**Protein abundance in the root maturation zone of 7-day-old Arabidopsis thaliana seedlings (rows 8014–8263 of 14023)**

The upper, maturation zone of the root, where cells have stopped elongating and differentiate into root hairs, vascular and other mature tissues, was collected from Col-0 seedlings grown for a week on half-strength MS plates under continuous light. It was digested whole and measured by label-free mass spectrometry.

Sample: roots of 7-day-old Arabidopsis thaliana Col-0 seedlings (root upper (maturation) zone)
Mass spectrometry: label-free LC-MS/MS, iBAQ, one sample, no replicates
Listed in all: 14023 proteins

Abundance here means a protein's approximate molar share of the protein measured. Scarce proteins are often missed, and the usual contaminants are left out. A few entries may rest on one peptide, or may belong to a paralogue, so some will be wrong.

STR7 (Rhodanese-like domain-containing protein 7) [Q1JPN0]: 3.7 ppm; FLA5 (Fasciclin-like arabinogalactan protein 5) [O49586]: 3.7 ppm; HCC2 (Protein SCO1 homolog 2, mitochondrial) [Q8LAL0]: 3.7 ppm; MED15A (Mediator of RNA polymerase II transcription subunit 15a) [F4I171]: 3.7 ppm; PAT23 (Probable protein S-acyltransferase 23) [Q3EC11]: 3.7 ppm; PPD1 (PsbP domain-containing protein 1, chloroplastic) [O23403]: 3.7 ppm; At1g63610 (Uncharacterized protein) [AT1G63610]: 3.7 ppm; MED26C (Probable mediator of RNA polymerase II transcription subunit 26c) [F4KFC7]: 3.7 ppm; SMO1-1 (Methylsterol monooxygenase 1-1) [Q8L7W5]: 3.7 ppm; PME60 (Probable pectinesterase/pectinesterase inhibitor 60) [Q9FHN4]: 3.7 ppm; At5g07590 (WD repeat-containing protein WRAP73) [AT5G07590]: 3.7 ppm; GATL8 (Probable galacturonosyltransferase-like 8) [O48684]: 3.7 ppm; TAF7 (Transcription initiation factor TFIID subunit 7) [B9DG24]: 3.7 ppm; At3g04650 (AT3g04650/F7O18_13) [AT3G04650]: 3.7 ppm; PAP17 (Purple acid phosphatase 17) [Q9SCX8]: 3.7 ppm; JJJ1 (DNAJ protein JJJ1 homolog) [Q9C911]: 3.7 ppm; At4g23560 (Endoglucanase 20) [Q9SUS0]: 3.7 ppm; At3g08840 (D-alanine-D-alanine ligase family) [AT3G08840]: 3.7 ppm; XRCC1 (DNA-repair protein XRCC1) [Q24JK4]: 3.7 ppm; At3g48120 (Serine/arginine-rich splicing factor) [AT3G48120]: 3.7 ppm; TOM9-2 (Mitochondrial import receptor subunit TOM9-2) [Q9FNC9]: 3.7 ppm; CHR28 (Helicase-like transcription factor CHR28) [Q94BR5]: 3.7 ppm; At2g47370 (Calcium-dependent phosphotriesterase superfamily protein) [AT2G47370]: 3.7 ppm; FRS1 (Protein FAR1-RELATED SEQUENCE 1) [Q5UBY2]: 3.7 ppm; OVA4 (Tryptophan--tRNA ligase, chloroplastic/mitochondrial) [Q8RXE9]: 3.7 ppm.
VHA-c''2 (V-type proton ATPase subunit c''2) [Q9SLA2]: 3.7 ppm; ICMEL1 (Probable isoprenylcysteine alpha-carbonyl methylesterase ICMEL1) [Q8VYP9]: 3.7 ppm; DOF4.6 (Dof zinc finger protein DOF4.6) [Q8LAP8]: 3.7 ppm; OBE4 (Protein OBERON 4) [Q84TI3]: 3.7 ppm; NRPD4 (DNA-directed RNA polymerases IV and V subunit 4) [Q6DBA5]: 3.7 ppm; NET4A (Protein NETWORKED 4A) [F4KEW8]: 3.7 ppm; At1g51350 (Uncharacterized protein) [AT1G51350]: 3.7 ppm; NIK2 (Protein NSP-INTERACTING KINASE 2) [Q8RY65]: 3.7 ppm; At4g01090 (AT4G01090 protein) [AT4G01090]: 3.7 ppm; CYP86A2 (Cytochrome P450 86A2) [O23066]: 3.7 ppm; AVT1C (Amino acid transporter AVT1C) [F4IUW3]: 3.7 ppm; WNK1 (Serine/threonine-protein kinase WNK1) [Q9CAV6]: 3.7 ppm; At1g79020 (Enhancer of polycomb-like protein) [AT1G79020]: 3.7 ppm; HMGB10 (High mobility group B protein 10) [Q9LTT3]: 3.7 ppm; AT1G10300: 3.7 ppm; LIL3.2 (Light-harvesting complex-like protein 3 isotype 2, chloroplastic) [Q6NKS4]: 3.7 ppm; SAP2 (Zinc finger A20 and AN1 domain-containing stress-associated protein 2) [Q8H0X0]: 3.7 ppm; PHT4;4 (Ascorbate transporter, chloroplastic) [Q8GX78]: 3.7 ppm; PUP11 (Probable purine permease 11) [Q9LPF6]: 3.7 ppm; At1g11800 (At1g11800/F25C20_3) [AT1G11800]: 3.7 ppm; At5g59250 (D-xylose-proton symporter-like 3, chloroplastic) [Q0WWW9]: 3.7 ppm; SDE3 (Probable RNA helicase SDE3) [Q8GYD9]: 3.7 ppm; IRX15 (Protein IRREGULAR XYLEM 15) [Q9SNE5]: 3.7 ppm; At5g18310 (AT5G18310 protein) [AT5G18310]: 3.7 ppm; KCS8 (3-ketoacyl-CoA synthase 8) [Q4V3C9]: 3.7 ppm.
At5g56220 (TIR domain-containing protein) [AT5G56220]: 3.7 ppm; At3g05570 (At3g05570) [AT3G05570]: 3.7 ppm; At3g59110 (non-specific serine/threonine protein kinase) [AT3G59110]: 3.7 ppm; CAT9 (Cationic amino acid transporter 9, chloroplastic) [Q9C5D6]: 3.7 ppm; At3g18215 ((thale cress) hypothetical protein) [AT3G18215]: 3.7 ppm; DPB3-1 (DNA polymerase II subunit B3-1) [Q9LN09]: 3.7 ppm; AT1G70000: 3.6 ppm; CBSDUF6 (DUF21 domain-containing protein At4g33700) [Q8VZI2]: 3.6 ppm; ALKBH1C (DNA N(6)-methyladenine demethylase ALKBH1C) [Q9LJH2]: 3.6 ppm; At5g18210 ((thale cress) hypothetical protein) [AT5G18210]: 3.6 ppm; At1g52420 ((thale cress) hypothetical protein) [AT1G52420]: 3.6 ppm; CAR6 (Protein C2-DOMAIN ABA-RELATED 6) [Q9S764]: 3.6 ppm; LCY1 (Lycopene beta cyclase, chloroplastic) [Q38933]: 3.6 ppm; At1g43560 (Thioredoxin Y2, chloroplastic) [Q8L7S9]: 3.6 ppm; PHL (Protein PHYTOCHROME-DEPENDENT LATE-FLOWERING) [F4IDB2]: 3.6 ppm; ACR5 (ACT domain-containing protein ACR5) [Q9ZPQ8]: 3.6 ppm; PSRP5 (Large ribosomal subunit protein cL37) [Q9LER7]: 3.6 ppm; TPST (Protein-tyrosine sulfotransferase) [Q3EDG5]: 3.6 ppm; CYCD6-1 (Putative cyclin-D6-1) [Q9ZR04]: 3.6 ppm; At1g32127 (Plant viral-response family protein) [AT1G32127]: 3.6 ppm; WRKY20 (Probable WRKY transcription factor 20) [Q93WV0]: 3.6 ppm; EMB2744 (Pentatricopeptide repeat-containing protein At5g39680) [Q9FK93]: 3.6 ppm; At2g41020 (Polyglutamine-binding protein 1) [AT2G41020]: 3.6 ppm; PAP9 (Probable plastid-lipid-associated protein 9, chloroplastic) [Q9M2P7]: 3.6 ppm; At2g47010 (Calcium/calcium/calmodulin-dependent Serine/Threonine-kinase) [AT2G47010]: 3.6 ppm.
TIR1 (Protein TRANSPORT INHIBITOR RESPONSE 1) [Q570C0]: 3.6 ppm; ABCG1 (ABC transporter G family member 1) [O80946]: 3.6 ppm; AT3G53400: 3.6 ppm; MAP65-7 (65-kDa microtubule-associated protein 7) [Q8L836]: 3.6 ppm; CYP71B12 (Cytochrome P450 71B12) [Q9ZU07]: 3.6 ppm; NUCL2 (Nucleolin 2) [Q1PEP5]: 3.6 ppm; At4g20040 (AT4g20040/F18F4_140) [AT4G20040]: 3.6 ppm; AT5G43680: 3.6 ppm; KIN17 (KIN17-like protein) [Q9ZVU5]: 3.6 ppm; At3g47850 (tRNA (Ile)-lysidine synthase) [AT3G47850]: 3.6 ppm; At5g12220 (Uncharacterized protein At5g12220) [AT5G12220]: 3.6 ppm; At5g14890 (Potassium transporter) [AT5G14890]: 3.6 ppm; EYA (Protein phosphatase EYA) [O82162]: 3.6 ppm; LRK10L-1.3 (LEAF RUST 10 DISEASE-RESISTANCE LOCUS RECEPTOR-LIKE PROTEIN KINASE-like 1.3) [Q8VYG0]: 3.6 ppm; At3g54970 (D-aminoacid aminotransferase-like PLP-dependent enzymes superfamily protein) [AT3G54970]: 3.6 ppm; APL3 (Glucose-1-phosphate adenylyltransferase large subunit 3, chloroplastic) [P55231]: 3.6 ppm; At3g56720 (Pre-mRNA-splicing factor) [AT3G56720]: 3.6 ppm; HCF101 (Fe-S cluster assembly factor HCF101, chloroplastic) [Q6STH5]: 3.6 ppm; PTST (Protein PTST homolog 3, chloroplastic) [F4KFB3]: 3.6 ppm; ARC3 (Protein ACCUMULATION AND REPLICATION OF CHLOROPLASTS 3, chloroplastic) [Q6F6B5]: 3.6 ppm; At1g77020 (DNAJ heat shock N-terminal domain-containing protein) [AT1G77020]: 3.6 ppm; RABA2B (Ras-related protein RABA2b) [Q9LNW1]: 3.6 ppm; CBSDUF7 (DUF21 domain-containing protein At1g47330) [Q8RY60]: 3.6 ppm; PP2C68 (Probable protein phosphatase 2C 68) [Q84JD5]: 3.6 ppm; At5g06770 (Zinc finger CCCH domain-containing protein 52) [Q9FG30]: 3.6 ppm.
BHLH111 (Transcription factor bHLH111) [Q9FYJ6]: 3.6 ppm; At1g17220 (Translation initiation factor IF-2, chloroplastic) [Q9SHI1]: 3.6 ppm; WSD4 (Wax ester synthase/diacylglycerol acyltransferase 4) [Q9M3B3]: 3.6 ppm; OGG1 (N-glycosylase/DNA lyase OGG1) [Q9FNY7]: 3.6 ppm; At4g01440 (WAT1-related protein At4g01440) [Q9M130]: 3.6 ppm; At5g40710 (C2H2-type domain-containing protein) [AT5G40710]: 3.6 ppm; At5g32450 (RRM domain-containing protein) [AT5G32450]: 3.6 ppm; VPS35B (Vacuolar protein sorting-associated protein 35B) [F4I0P8]: 3.6 ppm; SIN2 (Short integuments 2, mitochondrial) [Q8L607]: 3.6 ppm; At5g55040 (DNA-binding bromodomain-containing protein) [AT5G55040]: 3.6 ppm; PRA1A1 (PRA1 family protein A1) [Q9LZM7]: 3.6 ppm; At2g01755 (DUF7734 domain-containing protein) [AT2G01755]: 3.6 ppm; At3g28760 (3-dehydroquinate synthase) [AT3G28760]: 3.6 ppm; TAF6B (Transcription initiation factor TFIID subunit 6b) [F4HVA6]: 3.6 ppm; TUBA6 (Tubulin alpha-6 chain) [P29511]: 3.6 ppm; AT1G62110: 3.6 ppm; RH50 (DEAD-box ATP-dependent RNA helicase 50) [Q8GUG7]: 3.6 ppm; JAL46 (Jacalin-related lectin 46) [Q9LTA8]: 3.6 ppm; At5g26880 (AGL26) [AT5G26880]: 3.5 ppm; ATHB-5 (Homeobox-leucine zipper protein ATHB-5) [P46667]: 3.5 ppm; At4g09620 (Uncharacterized protein At4g09620) [AT4G09620]: 3.5 ppm; At3g29185 (Uncharacterized protein At3g29185) [AT3G29185]: 3.5 ppm; At5g58510 (Rab3 GTPase-activating protein catalytic subunit) [AT5G58510]: 3.5 ppm; RIC3 (CRIB domain-containing protein RIC3) [F4I5N6]: 3.5 ppm; CDKB2-1 (Cyclin-dependent kinase B2-1) [Q8LF80]: 3.5 ppm.
EMB2247 (Valine--tRNA ligase, chloroplastic/mitochondrial 2) [F4KE63]: 3.5 ppm; At4g28070 (AFG1-like ATPase family protein) [AT4G28070]: 3.5 ppm; KEA4 (K(+) efflux antiporter 4) [Q9ZUN3]: 3.5 ppm; NSH5 (Nucleoside hydrolase 5) [F4JZJ0]: 3.5 ppm; ATP1 (Probable pterin-4-alpha-carbinolamine dehydratase, chloroplastic) [Q9LU63]: 3.5 ppm; CRK19 (Cysteine-rich receptor-like protein kinase 19) [Q8GWJ7]: 3.5 ppm; NLP7 (Protein NLP7) [Q84TH9]: 3.5 ppm; At4g22000 ((thale cress) hypothetical protein) [AT4G22000]: 3.5 ppm; IMK3 (Probable leucine-rich repeat receptor-like protein kinase IMK3) [C0LGP9]: 3.5 ppm; At5g23110 (Uncharacterized protein At5g23110) [AT5G23110]: 3.5 ppm; UXT3 (UDP-xylose transporter 3) [Q8RXL8]: 3.5 ppm; NAC017 (NAC domain-containing protein 17) [Q9XIC5]: 3.5 ppm; LHP1 (Chromo domain-containing protein LHP1) [Q946J8]: 3.5 ppm; At4g35110 ((thale cress) hypothetical protein) [AT4G35110]: 3.5 ppm; NET1C (Protein NETWORKED 1C) [Q9ZQX8]: 3.5 ppm; MUR4 (UDP-arabinose 4-epimerase 1) [Q9SA77]: 3.5 ppm; DTX6 (Protein DETOXIFICATION 6) [Q8RWF5]: 3.5 ppm; NADK2 (NAD kinase 2, chloroplastic) [Q9C5W3]: 3.5 ppm; At1g25510 (Eukaryotic aspartyl protease family protein) [AT1G25510]: 3.5 ppm; APY7 (Probable apyrase 7) [F4JSH1]: 3.5 ppm; SCL28 (Serine/arginine-rich SC35-like splicing factor SCL28) [Q1PDV2]: 3.5 ppm; At5g25280 ((thale cress) hypothetical protein) [AT5G25280]: 3.5 ppm; At2g26695 ((thale cress) hypothetical protein) [AT2G26695]: 3.5 ppm; ESK1 (Xylan O-acetyltransferase 1) [Q9LY46]: 3.5 ppm; At1g27060 ((thale cress) hypothetical protein) [AT1G27060]: 3.5 ppm.
At1g75560 (CCHC-type domain-containing protein) [AT1G75560]: 3.5 ppm; DTX41 (Protein DETOXIFICATION 41) [Q9LYT3]: 3.5 ppm; RPP13L4 (Disease resistance RPP13-like protein 4) [Q38834]: 3.5 ppm; At4g31540 (Exocyst subunit Exo70 family protein) [AT4G31540]: 3.5 ppm; TOP1B (DNA topoisomerase 1 beta) [Q9FJ79]: 3.5 ppm; At2g19780 (Cell wall hydroxyproline-rich glycoprotein) [AT2G19780]: 3.5 ppm; ATG8I (Autophagy-related protein 8i) [Q9LRP7]: 3.5 ppm; ARF2 (Auxin response factor 2) [Q94JM3]: 3.5 ppm; At4g38150 (Pentatricopeptide repeat-containing protein At4g38150) [Q9SZL5]: 3.5 ppm; ZFWD1 (Zinc finger CCCH domain-containing protein 48) [Q9FNZ2]: 3.5 ppm; ARD4 (Acireductone dioxygenase 4) [Q8H185]: 3.5 ppm; At3g10840 (Alpha/beta-Hydrolases superfamily protein) [AT3G10840]: 3.5 ppm; AT5G46870: 3.5 ppm; TKPR2 (Tetraketide alpha-pyrone reductase 2) [Q9CA28]: 3.5 ppm; DEG15 (Glyoxysomal processing protease, glyoxysomal) [Q8VZD4]: 3.5 ppm; TOPP9 (Serine/threonine-protein phosphatase PP1 isozyme 9) [Q9M9W3]: 3.5 ppm; At1g47310 (Uncharacterized protein) [AT1G47310]: 3.5 ppm; DSP4 (Phosphoglucan phosphatase DSP4, chloroplastic) [Q9FEB5]: 3.5 ppm; At5g13340 ((thale cress) hypothetical protein) [AT5G13340]: 3.5 ppm; CHR4 (Protein CHROMATIN REMODELING 4) [F4KBP5]: 3.5 ppm; XGD1 (Xylogalacturonan beta-1,3-xylosyltransferase) [Q94AA9]: 3.5 ppm; VPS28-1 (Vacuolar protein sorting-associated protein 28 homolog 1) [O65421]: 3.5 ppm; At4g02010 (AT4g02010/T10M13_2) [AT4G02010]: 3.5 ppm; GSTU16 (Glutathione S-transferase U16) [Q9XIF8]: 3.5 ppm; IQD5 (Protein IQ-DOMAIN 5) [F4J061]: 3.5 ppm.
At5g25640 (Peptidase S54 rhomboid domain-containing protein) [AT5G25640]: 3.5 ppm; At1g74840 (AT1G74840 protein) [AT1G74840]: 3.5 ppm; XPD (General transcription and DNA repair factor IIH helicase subunit XPD) [Q8W4M7]: 3.5 ppm; CRK23 (Putative cysteine-rich receptor-like protein kinase 23) [O65482]: 3.4 ppm; CAMTA4 (Calmodulin-binding transcription activator 4) [Q9FYG2]: 3.4 ppm; At1g73820 (RNA polymerase II subunit A C-terminal domain phosphatase SSU72) [AT1G73820]: 3.4 ppm; At1g63850 (BTB/POZ domain-containing protein At1g63850) [Q9CAJ9]: 3.4 ppm; PSS1 (CDP-diacylglycerol--serine O-phosphatidyltransferase 1) [F4HXY7]: 3.4 ppm; GET3D (ATPase GET3D, chloroplastic) [Q6DYE4]: 3.4 ppm; At5g57230 (Thioredoxin superfamily protein) [AT5G57230]: 3.4 ppm; At2g24280 (Alpha/beta-Hydrolases superfamily protein) [AT2G24280]: 3.4 ppm; URM1-1 (Ubiquitin-related modifier 1 homolog 1) [A0MDQ1]: 3.4 ppm; NPGR1 (Protein NPGR1) [Q9CB03]: 3.4 ppm; SPHK2 (Sphingosine kinase 2) [F2Y4A3]: 3.4 ppm; SCL15 (Scarecrow-like protein 15) [O23210]: 3.4 ppm; BCDH BETA1 (2-oxoisovalerate dehydrogenase subunit beta 1, mitochondrial) [Q9SAV3]: 3.4 ppm; At3g19895 (PUB 62/63 C-terminal domain-containing protein) [AT3G19895]: 3.4 ppm; RALF23 (Rapid alkalinization factor 23) [Q9LUS7]: 3.4 ppm; APR2 (5'-adenylylsulfate reductase 2, chloroplastic) [P92981]: 3.4 ppm; AT5G47400: 3.4 ppm; PIN4 (Auxin efflux carrier component 4) [Q8RWZ6]: 3.4 ppm; PIP5K7 (Phosphatidylinositol 4-phosphate 5-kinase 7) [Q9SUI2]: 3.4 ppm; At1g62850 (Class I peptide chain release factor) [AT1G62850]: 3.4 ppm; LAC8 (Laccase-8) [Q9LFD2]: 3.4 ppm; S-ACP-DES3 (Stearoyl-[acyl-carrier-protein] 9-desaturase 3, chloroplastic) [Q9LF05]: 3.4 ppm.
POLL (DNA polymerase lambda) [Q9FNY4]: 3.4 ppm; At3g60810 ((thale cress) hypothetical protein) [AT3G60810]: 3.4 ppm; TRZ4 (tRNAse Z TRZ4, mitochondrial) [F4J1H7]: 3.4 ppm; At5g10740 (Probable protein phosphatase 2C 69) [Q8LAY8]: 3.4 ppm; YLMG1-1 (YlmG homolog protein 1-1, chloroplastic) [Q9SRS3]: 3.4 ppm; LAC13 (Laccase-13) [Q9LYQ2]: 3.4 ppm; At3g46100 (Histidine--tRNA ligase, chloroplastic/mitochondrial) [O82413]: 3.4 ppm; At3g47010 (Glycosyl hydrolase family protein) [AT3G47010]: 3.4 ppm; At4g23740 (Probable inactive receptor kinase At4g23740) [Q9SUQ3]: 3.4 ppm; UGT79B7 (UDP-glycosyltransferase 79B7) [Q9M0P3]: 3.4 ppm; At3g52050 (Uncharacterized protein At3g52050) [AT3G52050]: 3.4 ppm; KPHMT1 (3-methyl-2-oxobutanoate hydroxymethyltransferase 1, mitochondrial) [O82357]: 3.4 ppm; At2g45630 (Putative glycerate dehydrogenase) [AT2G45630]: 3.4 ppm; RPS19B (Small ribosomal subunit protein eS19y) [Q9LF30]: 3.4 ppm; OPT7 (Oligopeptide transporter 7) [O82485]: 3.4 ppm; At3g21300 (Uncharacterized protein At3g21300) [AT3G21300]: 3.4 ppm; ICS2 (Isochorismate synthase 2, chloroplastic) [Q9M9V6]: 3.4 ppm; ISE2 (DExH-box ATP-dependent RNA helicase DExH15 chloroplastic) [B9DFG3]: 3.4 ppm; At5g19920 (At5g19920) [AT5G19920]: 3.4 ppm; RPL27AC (Large ribosomal subunit protein uL15x) [P49637]: 3.4 ppm; rpoC1 (DNA-directed RNA polymerase subunit beta') [P56763]: 3.4 ppm; SCPL15 (Serine carboxypeptidase-like 15) [Q9C7D2]: 3.4 ppm; NRPB12 (DNA-directed RNA polymerases II, IV and V subunit 12) [Q9FLM8]: 3.4 ppm; At4g25300 (SRG1-like protein) [AT4G25300]: 3.4 ppm; INO80 (Chromatin-remodeling ATPase INO80) [Q8RXS6]: 3.4 ppm.
At2g25740 (Protein cereblon) [AT2G25740]: 3.4 ppm; At1g70160 (Uncharacterized protein At1g70160) [AT1G70160]: 3.4 ppm; AHK3 (Histidine kinase 3) [Q9C5U1]: 3.4 ppm; At2g42650 (Ribosomal protein L1p/L10e family) [AT2G42650]: 3.4 ppm; At5g38000 (Zinc-binding dehydrogenase family protein) [AT5G38000]: 3.4 ppm; WDR5B (COMPASS-like H3K4 histone methylase component WDR5B) [Q9SY00]: 3.4 ppm; KLCR2 (Protein KINESIN LIGHT CHAIN-RELATED 2) [Q9LII8]: 3.4 ppm; UTR3 (UDP-galactose/UDP-glucose transporter 3) [Q9M9S6]: 3.4 ppm; At3g15080 (RNA exonuclease 4) [AT3G15080]: 3.4 ppm; ARL8C (ADP-ribosylation factor-like protein 8c) [Q8W4C8]: 3.4 ppm; NET2D (Protein NETWORKED 2D) [F4IJK1]: 3.4 ppm; FLXL3 (Protein FLX-like 3) [Q9C717]: 3.4 ppm; HAM1 (Histone acetyltransferase of the MYST family 1) [Q9FLF7]: 3.4 ppm; RIPK (Serine/threonine-protein kinase RIPK) [Q9ZUF4]: 3.4 ppm; APC5 (Anaphase-promoting complex subunit 5) [Q8H1U4]: 3.4 ppm; FLN1 (Fructokinase-like 1, chloroplastic) [Q9M394]: 3.4 ppm; At3g22530 (SHSP domain-containing protein) [AT3G22530]: 3.4 ppm; SAP3 (Zinc finger A20 and AN1 domain-containing stress-associated protein 3) [Q9ZNU9]: 3.4 ppm; At2g41970 (Probable protein kinase At2g41970) [P93749]: 3.4 ppm; AT5G38340: 3.4 ppm; RPL18A1 (Large ribosomal subunit protein eL20z) [Q8L9S1]: 3.4 ppm; B3GALT4 (Probable beta-1,3-galactosyltransferase 4) [Q8LEJ9]: 3.4 ppm; SOBER1 (Carboxylesterase SOBER1) [Q84WK4]: 3.3 ppm; At1g08845 ((thale cress) hypothetical protein) [AT1G08845]: 3.3 ppm; PHOX1 (Protein PHOX1) [F4IRM4]: 3.3 ppm.